## Positive-mode plasma metabolites of newborn Holstein calves from dams fed a control prepartum diet

Plasma from the jugular vein of newborn Holstein calves was sampled on the day they were born. Their dams received a prepartum diet with no chromium propionate for 21 days before calving, making them the untreated reference in a study of whether maternal chromium supplementation eases neonatal oxidative stress. Metabolites were measured by untargeted reverse-phase LC-MS in positive ion mode.

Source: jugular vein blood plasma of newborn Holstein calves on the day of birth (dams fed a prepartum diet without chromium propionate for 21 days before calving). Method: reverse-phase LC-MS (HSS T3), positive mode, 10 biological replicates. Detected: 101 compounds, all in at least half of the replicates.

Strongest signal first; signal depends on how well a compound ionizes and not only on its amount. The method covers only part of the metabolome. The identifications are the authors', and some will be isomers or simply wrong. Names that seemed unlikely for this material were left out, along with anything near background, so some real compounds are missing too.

1. Betaine
2. Isoleucine
3. Tryptophan
4. LPC 16:0
5. Valine
6. Creatinine
7. Choline
8. LPC 18:0
9. Pantothenic acid
10. Pro-Hyp
11. Creatine
12. Proline
13. N6,N6,N6-Trimethyllysine
14. Hippuric acid
15. LPC 16:1
16. Nicotinamide
17. N-Acetylornithine
18. Uric acid
19. LPC 18:1
20. Carnitine
21. Leu-Pro
22. Kynurenine
23. LPC P-16:0
24. Pyroglutamic acid
25. Phenylacetylglycine
26. LPC 18:2
27. Glycerophosphocholine
28. Pseudouridine
29. Glutamine
30. 1-Methylinosine
31. Indolelactic acid
32. Taurocholic acid
33. LPC O-18:1
34. Methionine
35. Histidine
36. LPC 20:4
37. LPC O-16:0
38. Pro-Leu
39. N-Acetylalanine
40. Methionine sulfoxide
41. LPC 17:1
42. Lysine
43. 2-Methylguanosine
44. Cortisol
45. Glutamic acid
46. gamma-Glu-Leu
47. 3-Ureidopropionic acid
48. Taurodeoxycholic acid
49. Stachydrine
50. Biliverdin
51. S1P
52. LPC 15:0
53. N6-Methyllysine
54. Oleoyl ethanolamide
55. LPC 20:3
56. N2,N2-Dimethylguanosine
57. LPC 20:2
58. LPE 18:0
59. 3-Methylhistidine
60. CAR 2:0
61. Sphingosine
62. Ornithine
63. Val-Pro
64. CAR 16:0
65. LPC 20:5
66. LPC 17:0
67. CAR 14:1
68. 1-Methyladenosine
69. CAR 16:1
70. LPC P-18:1
71. 5'-Methylthioadenosine
72. Urocanic acid
73. Cytidine
74. LPC 18:3
75. CAR 10:0
76. LPC 22:5
77. CAR 10:1
78. LPE 20:4
79. CAR 3:0
80. LPC 22:4
81. N6-Methyladenosine
82. CAR 4:0
83. LPC 22:6
84. Linoleoyl ethanolamide
85. CAR 14:0
86. 2-Aminoadipic acid
87. N-Acetylaspartic acid
88. CAR 18:0
89. 5-Hydroxylysine
90. CAR 5:1
91. Cortisone
92. LPE 16:0
93. Indole-3-acetic acid
94. CAR 6:0
95. 3-Hydroxyisovalerylcarnitine
96. Leu-Gly
97. Corticosterone
98. PC P-18:1/22:6
99. Biotin
100. CAR 18:2
101. Cholic acid

Betaine is the most intense feature, followed by amino acids such as isoleucine, tryptophan and valine, and lysophosphatidylcholines led by LPC 16:0 and LPC 18:0. Creatinine, choline, creatine and carnitine are prominent, with a series of acylcarnitines at lower levels. Cortisol and cortisone are detected, which fits blood drawn around the stress of birth.